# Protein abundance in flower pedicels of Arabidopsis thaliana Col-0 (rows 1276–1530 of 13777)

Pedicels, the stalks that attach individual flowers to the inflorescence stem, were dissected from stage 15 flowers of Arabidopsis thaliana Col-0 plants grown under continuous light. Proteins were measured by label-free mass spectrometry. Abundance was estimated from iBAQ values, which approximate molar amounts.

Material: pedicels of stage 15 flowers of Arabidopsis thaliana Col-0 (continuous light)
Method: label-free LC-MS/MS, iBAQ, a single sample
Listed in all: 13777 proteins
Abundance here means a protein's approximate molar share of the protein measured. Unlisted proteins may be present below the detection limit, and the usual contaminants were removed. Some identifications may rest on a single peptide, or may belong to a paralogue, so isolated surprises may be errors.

rank	gene	accession	protein	amount (ppm)
1276	PFD6	Q2HIK4	Prefoldin subunit 6	140
1277	ALDH12A1	Q8VZC3	Delta-1-pyrroline-5-carboxylate dehydrogenase 12A1, mitochondrial	140
1278	FAP1	Q9M1X2	Fatty-acid-binding protein 1	140
1279	GGH2	O65355	Gamma-glutamyl hydrolase 2	140
1280	CP31B	Q9FGS0	RNA-binding protein CP31B, chloroplastic	140
1281	At1g77710	Q9CA23	Ubiquitin-fold modifier 1	140
1282	At1g14345	AT1G14345	NAD(P)-linked oxidoreductase superfamily protein	140
1283	At1g66235	AT1G66235	No-apical-meristem-associated carboxy-terminal domain protein	140
1284	GLC	O80816	Acyltransferase GLAUCE	140
1285	At2g44640	AT2G44640	Expressed protein	140
1286	At3g05900	AT3G05900	Uncharacterized protein	140
1287	At1g07750	AT1G07750	AT1G07750 protein	140
1288	At4g02530	O22773	Thylakoid lumenal 16.5 kDa protein, chloroplastic	140
1289	At4g25900	AT4G25900	glucose-6-phosphate 1-epimerase	140
1290	RICE1	Q9SF21	Protein RISC-INTERACTING CLEARING 3'-5' EXORIBONUCLEASE 1	140
1291	TOC33	O23680	Translocase of chloroplast 33, chloroplastic	140
1292	At1g75300	AT1G75300	At1g75300	140
1293	PPD6	Q9LXX5	PsbP domain-containing protein 6, chloroplastic	140
1294	GLL23	Q8W4H8	Inactive GDSL esterase/lipase-like protein 23	140
1295	At2g24420	AT2G24420	AT2G24420 protein	140
1296	At4g39480	AT4G39480	Alkane hydroxylase MAH1-like	140
1297	SEC13A	Q9SRI1	Protein transport protein SEC13 homolog A	140
1298	At3g01130	AT3G01130	ATP synthase E chain	140
1299	FKBP42	Q9LDC0	Peptidyl-prolyl cis-trans isomerase FKBP42	140
1300	ABCE2	Q8LPJ4	ABC transporter E family member 2	130
1301	AGT2	Q940M2	Alanine--glyoxylate aminotransferase 2 homolog 1, mitochondrial	130
1302	LIL3.2	Q6NKS4	Light-harvesting complex-like protein 3 isotype 2, chloroplastic	130
1303	MTACP2	O80800	Acyl carrier protein 2, mitochondrial	130
1304	PHOS34	Q8L4N1	Universal stress protein PHOS34	130
1305	FAB2	O22832	Stearoyl-[acyl-carrier-protein] 9-desaturase 7, chloroplastic	130
1306	CYP18-2	Q9SIH1	Peptidyl-prolyl cis-trans isomerase CYP18-2	130
1307	HSK	Q8L7R2	Homoserine kinase	130
1308	GLTP1	O22797	Glycolipid transfer protein 1	130
1309	At1g01080	AT1G01080	RNA-binding (RRM/RBD/RNP motifs) family protein	130
1310	TRX5	Q39241	Thioredoxin H5	130
1311	KAS2	Q9C9P4	3-oxoacyl-[acyl-carrier-protein] synthase II, chloroplastic	130
1312	AKR4C10	Q84TF0	Aldo-keto reductase family 4 member C10	130
1313	HOP1	Q9LNB6	Hsp70-Hsp90 organizing protein 1	130
1314	NAD9	Q95748	NADH dehydrogenase [ubiquinone] iron-sulfur protein 3	130
1315	HPR2	Q9CA90	Glyoxylate/hydroxypyruvate reductase A HPR2	130
1316	At1g30630	Q9SA78	Coatomer subunit epsilon-1	130
1317	RPL26B	Q9FJX2	Large ribosomal subunit protein uL24y	130
1318	rpl33	P56796	Large ribosomal subunit protein bL33c	130
1319	PER12	Q96520	Peroxidase 12	130
1320	ALDH6B2	Q0WM29	Methylmalonate-semialdehyde dehydrogenase [acylating], mitochondrial	130
1321	At3g22845	Q9LIL4	Transmembrane emp24 domain-containing protein p24beta3	130
1322	At1g01800	AT1G01800	NAD(P)-binding Rossmann-fold superfamily protein	130
1323	PEX11E	Q84JW1	Peroxisomal membrane protein 11E	130
1324	RPT5A	Q9SEI2	26S proteasome regulatory subunit 6A homolog A	130
1325	ERDJ3B	Q9LZK5	DnaJ protein ERDJ3B	130
1326	WPP2	Q9C500	WPP domain-containing protein 2	130
1327	SOX	Q9S850	Sulfite oxidase	130
1328	MES10	Q8S9K8	Methylesterase 10	130
1329	RPS12A	Q9S9P1	Small ribosomal subunit protein eS12z	130
1330	BASS2	Q1EBV7	Sodium/pyruvate cotransporter BASS2, chloroplastic	130
1331	FRO1	Q9FJW4	NADH dehydrogenase [ubiquinone] iron-sulfur protein 4, mitochondrial	130
1332	GSA1	P42799	Glutamate-1-semialdehyde 2,1-aminomutase 1, chloroplastic	130
1333	FKBP13	Q9SCY2	Peptidyl-prolyl cis-trans isomerase FKBP13, chloroplastic	130
1334	NAP1;3	Q94K07	Nucleosome assembly protein 1;3	130
1335	RPN8A	O24412	26S proteasome non-ATPase regulatory subunit 7 homolog A	130
1336	OASC	Q43725	Cysteine synthase, mitochondrial	130
1337	AT4G14420	AT4G14420		130
1338	SR34	O22315	Serine/arginine-rich-splicing factor SR34	130
1339	At4g39280	Q9T034	Phenylalanine--tRNA ligase alpha subunit, cytoplasmic	130
1340	PAP2	O49629	Probable plastid-lipid-associated protein 2, chloroplastic	130
1341	UCH3	Q8GWE1	Ubiquitin carboxyl-terminal hydrolase 3	130
1342	ALEU	Q8H166	Thiol protease aleurain	130
1343	PAA1	O81146	Proteasome subunit alpha type-6-A	130
1344	ACC1	Q38970	Acetyl-CoA carboxylase 1	130
1345	HDT3	Q9LZR5	Histone deacetylase HDT3	130
1346	NIFS1	O49543	Cysteine desulfurase, mitochondrial	130
1347	OPR3	Q9FUP0	12-oxophytodienoate reductase 3	130
1348	At1g63660	AT1G63660	GMP synthase [glutamine-hydrolyzing]	130
1349	ATS1	Q43307	Glycerol-3-phosphate acyltransferase, chloroplastic	130
1350	RPL7AA	P49692	Large ribosomal subunit protein eL8z	130
1351	At3g61870	AT3G61870	Plant/protein	130
1352	At1g08160	Q8VZ13	Uncharacterized protein At1g08160	130
1353	JAL16	O80735	Jacalin-related lectin 16	130
1354	NAGK	Q9SCL7	Acetylglutamate kinase, chloroplastic	130
1355	RBG5	Q9C909	Glycine-rich RNA-binding protein 5, mitochondrial	130
1356	At1g04420	AT1G04420	Aldo/keto reducatase family protein	130
1357	MAP65-1	Q9FLP0	65-kDa microtubule-associated protein 1	130
1358	PTP1	O82656	Protein-tyrosine-phosphatase PTP1	130
1359	At5g10920	Q9LEU8	Argininosuccinate lyase, chloroplastic	130
1360	At4g13780	Q9SVN5	Methionine--tRNA ligase, cytoplasmic	130
1361	ERD7	O48832	Protein EARLY-RESPONSIVE TO DEHYDRATION 7, chloroplastic	130
1362	ZDS1	Q38893	Zeta-carotene desaturase, chloroplastic/chromoplastic	130
1363	OST1B	Q9ZUA0	Dolichyl-diphosphooligosaccharide--protein glycosyltransferase subunit 1B	130
1364	At1g26550	AT1G26550	Peptidyl-prolyl cis-trans isomerase	130
1365	SFR2	Q93Y07	Galactolipid galactosyltransferase SFR2, chloroplastic	130
1366	MORF9	Q9LPZ1	Multiple organellar RNA editing factor 9, chloroplastic	130
1367	PPT1	Q8RXN3	Phosphoenolpyruvate/phosphate translocator 1, chloroplastic	130
1368	RHD3	P93042	Protein ROOT HAIR DEFECTIVE 3	130
1369	TGG3	Q3E8E5	Putative myrosinase 3	130
1370	At1g64390	Q42059	Endoglucanase 6	130
1371	RPN7	Q93Y35	26S proteasome non-ATPase regulatory subunit 6 homolog	120
1372	At5g26710	O82462	Glutamate--tRNA ligase, cytoplasmic	120
1373	ERF1-2	Q9LPV8	Eukaryotic peptide chain release factor subunit 1-2	120
1374	ABCF1	Q9FJH6	ABC transporter F family member 1	120
1375	RPS29A	Q680P8	Small ribosomal subunit protein uS14z/uS14y/uS14x	120
1376	MBP1	Q9SAV0	Myrosinase-binding protein 1	120
1377	NAA15	Q8VZM1	N-terminal acetyltransferase A complex auxiliary subunit NAA15	120
1378	MFP2	Q9ZPI5	Peroxisomal fatty acid beta-oxidation multifunctional protein MFP2	120
1379	PSBR	P27202	Photosystem II 10 kDa polypeptide, chloroplastic	120
1380	DRT101	P57750	Phosphoacetylglucosamine mutase	120
1381	NCL	Q8L636	Sodium/calcium exchanger NCL	120
1382	At2g22230	AT2G22230	3-hydroxyacyl-[acyl-carrier-protein] dehydratase	120
1383	At5g44320	AT5G44320	Eukaryotic translation initiation factor 3 subunit D	120
1384	GATA	Q9LI77	Glutamyl-tRNA(Gln) amidotransferase subunit A, chloroplastic/mitochondrial	120
1385	At3g44330	AT3G44330	Nicalin	120
1386	AT5G04750	AT5G04750		120
1387	PDCB4	Q93V72	PLASMODESMATA CALLOSE-BINDING PROTEIN 4	120
1388	At4g00165	Q8RW93	Putative lipid-binding protein At4g00165	120
1389	PFP-ALPHA1	Q9SYP2	Pyrophosphate--fructose 6-phosphate 1-phosphotransferase subunit alpha 1	120
1390	At1g70730	Q9SGC1	Probable phosphoglucomutase, cytoplasmic 2	120
1391	DSK2B	Q9SII8	Ubiquitin domain-containing protein DSK2b	120
1392	DRP1C	Q8LF21	Phragmoplastin DRP1C	120
1393	MIRO1	Q8RXF8	Mitochondrial Rho GTPase 1	120
1394	PAP4	Q9LU85	Probable plastid-lipid-associated protein 4, chloroplastic	120
1395	CLPT2	Q8GW78	ATP-dependent Clp protease ATP-binding subunit CLPT2, chloroplastic	120
1396	TUBB7	P29515	Tubulin beta-7 chain	120
1397	ALY2	Q8L719	THO complex subunit 4B	120
1398	rpoA	P56762	DNA-directed RNA polymerase subunit alpha	120
1399	NOP5-2	Q9MAB3	Probable nucleolar protein 5-2	120
1400	At1g18070	AT1G18070	T10F20.8 protein	120
1401	PDIL1-2	Q9SRG3	Protein disulfide isomerase-like 1-2	120
1402	PPC3-1.2	Q9SIU8	Probable protein phosphatase 2C 20	120
1403	PNSB2	Q94AQ8	Photosynthetic NDH subunit of subcomplex B 2, chloroplastic	120
1404	CYN	O22683	Cyanate hydratase	120
1405	At1g71950	AT1G71950	Inhibitor I9 domain-containing protein	120
1406	At2g31490	AT2G31490	At2g31490	120
1407	DAPB1	O80574	4-hydroxy-tetrahydrodipicolinate reductase 1, chloroplastic	120
1408	At2g34250	AT2G34250	AT2G34250 protein	120
1409	At3g18280	AT3G18280	(thale cress) hypothetical protein	120
1410	At5g63180	Q93Z25	Probable pectate lyase 22	120
1411	SDR1	Q9M2E2	(+)-neomenthol dehydrogenase	120
1412	ALDH3H1	Q70DU8	Aldehyde dehydrogenase family 3 member H1	120
1413	FDC1	O23344	Ferredoxin C 1, chloroplastic	120
1414	At3g62360	AT3G62360	Uncharacterized protein At3g62360	120
1415	RPP2B	Q9SLF7	Large ribosomal subunit protein P2y	120
1416	At1g19130	AT1G19130	RmlC-like jelly roll fold protein	120
1417	VHA-G2	O82629	V-type proton ATPase subunit G2	120
1418	SCPL24	Q9M099	Serine carboxypeptidase 24	120
1419	SMD3B	Q9LM92	Small nuclear ribonucleoprotein SmD3b	120
1420	OEP24B	Q8H0Y1	Outer envelope pore protein 24B, chloroplastic	120
1421	STR2	Q24JL3	Thiosulfate/3-mercaptopyruvate sulfurtransferase 2	120
1422	OOP	Q94AM1	Organellar oligopeptidase A, chloroplastic/mitochondrial	120
1423	APS2	Q43870	ATP sulfurylase 2	120
1424	PAL1	P35510	Phenylalanine ammonia-lyase 1	120
1425	At2g46540	AT2G46540	At2g46540/F11C10.23	120
1426	At1g78830	Q9ZVA2	EP1-like glycoprotein 2	120
1427	At3g03270	AT3G03270	(thale cress) hypothetical protein	120
1428	PFD2	Q9LJ98	Prefoldin subunit 2	120
1429	RAF1.1	Q9LKR8	Rubisco accumulation factor 1.1, chloroplastic	120
1430	UEV1D	Q9SVD7	Ubiquitin-conjugating enzyme E2 variant 1D	120
1431	PIP2-3	P30302	Aquaporin PIP2-3	120
1432	SEC31B	Q8L611	Protein transport protein SEC31 homolog B	120
1433	LTP6	Q9LDB4	Non-specific lipid-transfer protein 6	120
1434	ycf4	P56788	Photosystem I assembly protein Ycf4	120
1435	LACS9	Q9CAP8	Long chain acyl-CoA synthetase 9, chloroplastic	120
1436	TUBB9	P29517	Tubulin beta-9 chain	120
1437	TPP2	F4JVN6	Tripeptidyl-peptidase 2	120
1438	At4g29480	AT4G29480	(thale cress) hypothetical protein	120
1439	APS4	Q9S7D8	ATP sulfurylase 4, chloroplastic	120
1440	MPC4	O49636	Mitochondrial pyruvate carrier 4	120
1441	FPS1	Q09152	Farnesyl pyrophosphate synthase 1, mitochondrial	120
1442	ENODL17	Q39131	Early nodulin-like protein 17	120
1443	PYR4	O04904	Dihydroorotase, mitochondrial	120
1444	TIF4A-2	P41377	Eukaryotic initiation factor 4A-2	120
1445	RPP3A	Q9SVZ6	Large ribosomal subunit protein P3z	120
1446	PHB1	O49460	Prohibitin-1, mitochondrial	120
1447	KLCR1	O81629	Protein KINESIN LIGHT CHAIN-RELATED 1	120
1448	RTNLB4	Q9FFS0	Reticulon-like protein B4	120
1449	At3g20790	AT3G20790	NAD(P)-binding Rossmann-fold superfamily protein	120
1450	PGIC	P34795	Glucose-6-phosphate isomerase, cytosolic	120
1451	At5g62340	AT5G62340	(thale cress) hypothetical protein	120
1452	At2g44920	O22160	Thylakoid lumenal 15 kDa protein 1, chloroplastic	120
1453	PVA11	Q8VZ95	Vesicle-associated protein 1-1	120
1454	At2g34460	Q8H124	Uncharacterized protein At2g34460, chloroplastic	120
1455	At1g49140	Q9M9B4	NADH dehydrogenase [ubiquinone] 1 beta subcomplex subunit 10-A	120
1456	PSL5	Q9FN05	Probable glucan 1,3-alpha-glucosidase	110
1457	PDX11	O80448	Pyridoxal 5'-phosphate synthase subunit PDX1.1	110
1458	IPP1	Q38929	Isopentenyl-diphosphate Delta-isomerase I, chloroplastic	110
1459	HOP2	Q5XEP2	Hsp70-Hsp90 organizing protein 2	110
1460	AP3BA	Q9M2T1	AP3-complex subunit beta-A	110
1461	SDH5	Q9SX77	Succinate dehydrogenase subunit 5, mitochondrial	110
1462	UBP6	Q949Y0	Ubiquitin carboxyl-terminal hydrolase 6	110
1463	OST1A	Q9SFX3	Dolichyl-diphosphooligosaccharide--protein glycosyltransferase subunit 1A	110
1464	UBP13	Q84WU2	Ubiquitin C-terminal hydrolase 13	110
1465	CBSX2	Q9C5D0	CBS domain-containing protein CBSX2, chloroplastic	110
1466	At4g09040	AT4G09040	Uncharacterized protein AT4g09040	110
1467	MRSA2	Q9LY15	Peptide methionine sulfoxide reductase A2	110
1468	UGT71B1	Q9LSY9	UDP-glycosyltransferase 71B1	110
1469	DIR1	Q8W453	Putative lipid-transfer protein DIR1	110
1470	STR11	Q0WWT7	Rhodanese-like domain-containing protein 11, chloroplastic	110
1471	CAD5	O49482	Cinnamyl alcohol dehydrogenase 5	110
1472	At1g33040	Q8LGC6	Nascent polypeptide-associated complex subunit alpha-like protein 5	110
1473	APE1	AT5G38660		110
1474	At1g72550	Q9SGE9	Phenylalanine--tRNA ligase beta subunit, cytoplasmic	110
1475	FAH	Q8RW90	Fumarylacetoacetase	110
1476	OST3B	Q9SYB5	Probable dolichyl-diphosphooligosaccharide--protein glycosyltransferase subunit 3B	110
1477	JMJ30	Q8RWR1	Lysine-specific demethylase JMJ30	110
1478	RH11	Q8LA13	DEAD-box ATP-dependent RNA helicase 11	110
1479	PGM	Q8GY96	Phosphoglycerate mutase-like protein	110
1480	RGGC	Q9LVT8	RGG repeats nuclear RNA binding protein C	110
1481	CCD1	O65572	Carotenoid 9,10(9',10')-cleavage dioxygenase 1	110
1482	PLC2	Q39033	Phosphoinositide phospholipase C 2	110
1483	At3g12345	AT3G12345	(thale cress) hypothetical protein	110
1484	GWD1	Q9SAC6	Alpha-glucan water dikinase 1, chloroplastic	110
1485	SBE2.2	Q9LZS3	1,4-alpha-glucan-branching enzyme 2-2, chloroplastic/amyloplastic	110
1486	GLP10	Q9M263	Germin-like protein subfamily 2 member 4	110
1487	At3g12800	Q9LTV6	Peroxisomal 2,4-dienoyl-CoA reductase [(3E)-enoyl-CoA-producing]	110
1488	SBP1	O23264	Selenium-binding protein 1	110
1489	PAP8	Q941D3	Probable plastid-lipid-associated protein 8, chloroplastic	110
1490	At2g40290	Q9SIZ2	Eukaryotic translation initiation factor 2 subunit alpha homolog	110
1491	At3g44620	AT3G44620	acid phosphatase	110
1492	DCD	F4HYF3	Bifunctional D-cysteine desulfhydrase/1-aminocyclopropane-1-carboxylate deaminase, mitochondrial	110
1493	OVA6	Q9FYR6	Proline--tRNA ligase, chloroplastic/mitochondrial	110
1494	ERD15	Q39096	Protein EARLY RESPONSIVE TO DEHYDRATION 15	110
1495	PRA1B1	Q9LYN0	PRA1 family protein B1	110
1496	AT1G03230	AT1G03230		110
1497	ACS	B9DGD6	Acetyl-coenzyme A synthetase, chloroplastic/glyoxysomal	110
1498	SHM3	Q94JQ3	Serine hydroxymethyltransferase 3, chloroplastic	110
1499	BCCP2	Q9LLC1	Biotin carboxyl carrier protein of acetyl-CoA carboxylase 2, chloroplastic	110
1500	PP2AA1	Q38845	Serine/threonine-protein phosphatase 2A 65 kDa regulatory subunit A alpha isoform	110
1501	IMDH2	P93832	3-isopropylmalate dehydrogenase 2, chloroplastic	110
1502	PNP1	Q8GZQ3	Polyribonucleotide nucleotidyltransferase 1, chloroplastic	110
1503	At5g11560	AT5G11560	ER membrane protein complex subunit 1	110
1504	ATP4	Q04613	ATP synthase protein MI25	110
1505	At4g29120	Q9SZE1	Probable 3-hydroxyisobutyrate dehydrogenase-like 1, mitochondrial	110
1506	TIF3H1	Q9C5Z2	Eukaryotic translation initiation factor 3 subunit H	110
1507	At4g18440	AT4G18440	Adenylosuccinate lyase	110
1508	DIT2-1	Q9FMF7	Dicarboxylate transporter 2.1, chloroplastic	110
1509	RPL35D	Q9LZ41	Large ribosomal subunit protein uL29w	110
1510	At5g20160	AT5G20160	H/ACA ribonucleoprotein complex subunit 2	110
1511	RSZ22	O81126	Serine/arginine-rich splicing factor RSZ22	110
1512	RGGB	O23593	RGG repeats nuclear RNA binding protein B	110
1513	At3g07680	Q9S7M9	Transmembrane emp24 domain-containing protein p24beta2	110
1514	PRA1B2	Q9SIY7	PRA1 family protein B2	110
1515	At5g19370	Q93WI0	Rhodanese-like/PpiC domain-containing protein 12, chloroplastic	110
1516	COX5B-2	Q9SSB8	Cytochrome c oxidase subunit 5b-2, mitochondrial	110
1517	ILL4	O04373	IAA-amino acid hydrolase ILR1-like 4	110
1518	ZEP	Q9FGC7	Zeaxanthin epoxidase, chloroplastic	110
1519	NIT3	P46010	Nitrilase 3	110
1520	ATTI3	O22867	Defensin-like protein 194	110
1521	At5g19140	AT5G19140	(thale cress) hypothetical protein	110
1522	ABCI6	Q9CAF5	ABC transporter I family member 6, chloroplastic	110
1523	At2g36835	AT2G36835	(thale cress) hypothetical protein	110
1524	BAM3	O23553	Beta-amylase 3, chloroplastic	110
1525	At4g21620	AT4G21620	(thale cress) hypothetical protein	110
1526	RABA1C	Q9FK68	Ras-related protein RABA1c	110
1527	HISN4	Q9SZ30	Imidazole glycerol phosphate synthase hisHF, chloroplastic	110
1528	ARD3	Q8W108	Acireductone dioxygenase 3	110
1529	KOR	Q38890	Endoglucanase 25	110
1530	BCA5	Q94CE3	Beta carbonic anhydrase 5, chloroplastic	110